Title: Polar metabolites and acylcarnitines detected in mouse hearts during warm and cold ischaemia (ZIC-pHILIC LC-MS)

Hearts from female C57BL/6 mice were freeze-clamped either while beating, as a normoxic reference, or after periods of warm ischaemia at body temperature or cold ischaemia in University of Wisconsin solution at about 2 °C. Extracts were separated on a zwitterionic pHILIC column and analysed on an Orbitrap mass spectrometer in polarity-switching mode. The study asks how cold storage slows ischaemic metabolic changes, especially the build-up of succinate that fuels reactive oxygen species when blood flow returns. Names are reported for all conditions together, without amounts.

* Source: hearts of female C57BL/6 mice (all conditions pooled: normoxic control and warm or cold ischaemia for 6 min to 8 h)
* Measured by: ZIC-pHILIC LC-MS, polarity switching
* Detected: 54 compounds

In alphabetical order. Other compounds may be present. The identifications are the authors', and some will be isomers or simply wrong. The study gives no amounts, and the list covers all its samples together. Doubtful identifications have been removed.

3-Hydroxybutyric acid; Acetylcholine; Aconitic acid; Alanine; AMP; Arginine; Asparagine; Aspartic acid; CAR 16:0; CAR 2:0; CAR 3:0; CAR 4:0; Carnitine; Choline; Cytidine; Dihydrothymine; Fumaric acid; GABA; Glucose; Glutamic acid; Glutamine; Glutathione; Glutathione disulfide; Glycerophosphocholine; Glycine; GMP; Guanine; Guanosine; Histamine; Histidine.
Hypoxanthine; Inosine; Lactic acid; Leucine; Lysine; Methionine; N-Acetylaspartic acid; Nicotinamide; Ornithine; Orotic acid; Phenylalanine; Proline; Pyroglutamic acid; Serine; Succinic acid; Succinyladenosine; Taurine; Threonine; Tryptophan; Tyrosine; Uracil; Uric acid; Uridine; Xanthine.

Short- and long-chain acylcarnitines (CAR 2:0 to CAR 16:0) and free carnitine appear alongside nucleotides and nucleosides such as AMP, GMP, inosine and guanosine, reflecting fatty acid oxidation and nucleotide turnover in cardiac muscle. Succinyladenosine, the dephosphorylated form of the purine-synthesis intermediate adenylosuccinate, is also detected. Because all conditions are pooled, the list does not show which state each compound comes from.